# Root metabolite differences between Prunus mume and peach rootstocks grafted with P. mume 'Longyan' (negative-ion LC-MS)

'Longyan' Japanese apricot scions were grafted onto either a P. mume rootstock, which dwarfs the plant, or a peach (P. persica) rootstock, which does not. Roots were collected 125 days after grafting and compared by untargeted negative-ion LC-MS. The aim was to find metabolic differences linked to the dwarfing effect.

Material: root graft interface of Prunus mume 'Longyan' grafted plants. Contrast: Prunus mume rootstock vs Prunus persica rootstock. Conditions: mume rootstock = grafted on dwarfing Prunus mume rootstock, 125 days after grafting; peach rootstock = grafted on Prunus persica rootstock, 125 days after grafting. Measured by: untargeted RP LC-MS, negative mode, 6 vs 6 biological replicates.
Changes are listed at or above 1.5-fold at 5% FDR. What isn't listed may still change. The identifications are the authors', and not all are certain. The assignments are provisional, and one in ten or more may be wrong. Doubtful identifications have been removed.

Of 58 compounds tested, 7 were higher and 12 lower in “mume rootstock” than in “peach rootstock”.

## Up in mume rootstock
• Kaempferol 3-O-(4-O-acetyl-6-O-p-coumaroyl)hexoside: 9.9x, 6/6 agree
• Ferulic acid: 5x, 6/6 agree
• LPG 18:3: 3.7x, 6/6 agree
• Threonic acid: 2.7x, 6/6 agree
• Neochlorogenic acid: 2.4x, 6/6 agree
• Catechin: 2.4x, 6/6 agree
• N-Acetylglutamic acid: 1.8x, 6/6 agree

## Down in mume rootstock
• 16-Hydroxyhexadecanoic acid: 14x, 6/6 agree
• Rutin: 13x, 6/6 agree
• Fructose 1,6-bisphosphate: 13x, 6/6 agree
• Dihydrokaempferol hexoside: 9.6x, 6/6 agree
• Galactopinitol B: 4.8x, 6/6 agree
• Eriodictyol: 4.4x, 6/6 agree
• Amygdalin: 4.2x, 6/6 agree
• UDP-galactose: 4.2x, 5/6 agree
• beta-Glucogallin: 3.5x, 6/6 agree
• 2-Oxoglutaric acid: 3.3x, 6/6 agree
• Quercitrin: 2.9x, 6/6 agree
• Malic acid: 2.8x, 6/6 agree

The roots belong to two different species, so the differences reflect rootstock genotype as much as any response to the graft. Roots of the mume rootstock have less rutin, quercitrin, eriodictyol, dihydrokaempferol hexoside and amygdalin. They have more catechin, neochlorogenic acid and ferulic acid. Fructose 1,6-bisphosphate, UDP-galactose, 2-oxoglutaric acid and malic acid are also lower in mume rootstock roots.